Small molecules in mouse placenta at embryonic day 15.5

Placentas were collected from pregnant mice at embryonic day 15.5, in the final week of a roughly 19–20 day gestation, and their water- and solvent-soluble small molecules were profiled by reverse-phase liquid chromatography–mass spectrometry in negative ion mode. The placenta exchanges nutrients, gases and waste between the maternal and fetal circulations.

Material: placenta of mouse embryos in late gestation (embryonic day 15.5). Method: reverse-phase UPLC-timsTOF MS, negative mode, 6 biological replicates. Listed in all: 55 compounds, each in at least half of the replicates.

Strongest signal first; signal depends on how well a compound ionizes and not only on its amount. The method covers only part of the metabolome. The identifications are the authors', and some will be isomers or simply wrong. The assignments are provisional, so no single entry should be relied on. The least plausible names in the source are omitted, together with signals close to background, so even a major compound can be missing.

  Inosine
  Pantothenic acid
  Ascorbic acid
  Glutathione disulfide
  Tryptophan
  Guanosine
  Phenylalanine
  Xanthosine
  Uric acid
  Tyrosine
  UDP-N-acetylgalactosamine
  Citric acid
  Uridine
  Taurine
  Leucine
  16-Hydroxyhexadecanoic acid
  Malic acid
  Palmitic acid
  gamma-Glu-Met
  Hypoxanthine
  Gluconic acid
  Arachidonic acid
  N-Acetylmethionine
  Indolelactic acid
  Glucose 6-phosphate
  ADP
  gamma-Glu-Leu
  Fumaric acid
  Pyroglutamic acid
  Threonic acid
  Stearic acid
  Pyruvic acid
  Aspartic acid
  Lysine
  Linoleic acid
  GDP
  Bilirubin
  Histidine
  GMP
  Glutamine
  N4-Acetylcytidine
  Vaccenic acid
  Azelaic acid
  UDP-glucuronic acid
  Phenylacetylglycine
  Adenosine
  Hippuric acid
  Cytidine
  Asp-Phe
  N-Acetylglutamic acid
  Pyrrole-2-carboxylic acid
  Cytidine 3'-monophosphate
  Ribulose 5-phosphate
  Gly-Ile
  N-Acetylphenylalanine

Inosine stands well above everything else, and other purine nucleosides and breakdown products (guanosine, xanthosine, uric acid, hypoxanthine) also rank high, alongside pantothenic acid, ascorbic acid and glutathione disulfide. Hippuric acid and phenylacetylglycine are usually made from gut-microbial products and probably arrive from the maternal circulation. The placenta holds maternal and fetal blood, so part of what is measured comes from blood.